Positive-mode LC-MS profile of feces from sedentary female mice

Female mice that were not exercised provided stool for this list. They were controls in a study of whether exercise-induced shifts in the gut microbiota strengthen resistance to colonization by methicillin-resistant Staphylococcus aureus. Extracts were measured by untargeted reverse-phase LC-MS/MS in positive ionization mode.

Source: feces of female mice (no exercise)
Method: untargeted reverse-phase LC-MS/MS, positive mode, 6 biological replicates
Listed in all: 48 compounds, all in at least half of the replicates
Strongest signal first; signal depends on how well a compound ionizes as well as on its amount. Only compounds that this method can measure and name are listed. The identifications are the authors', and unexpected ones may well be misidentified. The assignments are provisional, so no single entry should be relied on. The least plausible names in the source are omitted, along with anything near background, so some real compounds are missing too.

LPE 16:0
12-Ketodeoxycholic acid
SPB 16:0;O2
Proline
Isoleucine
Pantothenic acid
Choline
Hypoxanthine
Palmitoylethanolamide
9-OxoODE
Phytosphingosine
Guanine
LPC 22:6
Thymine
LPC 20:4
LPE 17:0
Pipecolic acid
Daidzein
Uracil
Carnitine
N-Acetylalanine
Creatine
Genistein
Urocanic acid
N-Acetyllysine
Biliverdin
LPE 20:4
Cytosine
N-Acetylmuramic acid
1-Methylhistamine
Gly-Pro
4-Guanidinobutanoic acid
Nicotinuric acid
Dihydrouracil
Dimethylglycine
Uric acid
1-Methylguanine
5-Hydroxytryptophan
1-Methyladenine
Putrescine
Serine
Tryptophan
N-Acetylphenylalanine
N-Acetylcadaverine
Kynurenic acid
Inosine
3-Hydroxyphenylacetic acid
3-Methylindole

Lysophospholipids, the bile acid 12-ketodeoxycholic acid, sphingoid bases, free amino acids and nucleobases make up much of the upper list. The soy isoflavones daidzein and genistein come from the chow. N-acetylmuramic acid, a building block of bacterial cell walls, is also detected.